## Small molecules detected in human vitreous humor by positive-mode LC-MS

Vitreous humor was taken during eye surgery from people with uveitis and from controls, for a study of tryptophan metabolism and aryl hydrocarbon receptor signalling in eye inflammation. The list pools all patients and controls. It comes from untargeted reversed-phase LC-MS in positive ion mode, which favours amines, acylcarnitines and choline-containing lipids.

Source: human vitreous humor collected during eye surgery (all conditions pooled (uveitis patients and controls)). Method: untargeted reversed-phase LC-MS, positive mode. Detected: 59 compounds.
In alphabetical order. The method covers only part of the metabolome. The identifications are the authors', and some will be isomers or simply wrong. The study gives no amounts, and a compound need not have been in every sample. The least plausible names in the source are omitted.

3-Hydroxyisovalerylcarnitine; 5'-Methylthioadenosine; Adenosine; Alanine; Arginine; Betaine; Caffeine; CAR 10:0; CAR 10:1; CAR 12:0; CAR 14:0; CAR 16:0; CAR 16:1; CAR 18:1; CAR 18:2; CAR 2:0; CAR 3:0; CAR 4:0; CAR 4:0;OH; CAR 5:0; CAR 6:0; CAR 8:0.
Carnitine; Choline; Creatine; Creatinine; Fructoselysine; gamma-Glu-Leu; gamma-Glu-Phe; Glutamine; Glutarylcarnitine; Glycerophosphocholine; Inosine; Kynurenic acid; Kynurenine; LPC 18:1; LPC 18:2; LPC 20:4; Lysine; Methionine; N1-Methyl-2-pyridone-5-carboxamide; Nicotinamide; Pantothenic acid; Paraxanthine.
PC 16:0_16:0; PC 16:0_18:1; PC 16:0_18:2; PC 16:0_22:6; PC 18:0_20:4; Phenylacetylglutamine; Proline; SM 34:1;O2; Sphingosine; Theobromine; Tiglylcarnitine; Trimethylamine N-oxide; Tropicamide; Tyrosine; Valine.

A broad series of acylcarnitines from acetyl (CAR 2:0) to long-chain species was detected, together with free carnitine. Kynurenine and kynurenic acid represent the kynurenine branch of tryptophan breakdown. Caffeine, paraxanthine and theobromine reflect diet, and tropicamide is a pupil-dilating eye drop given around surgery, not an endogenous metabolite.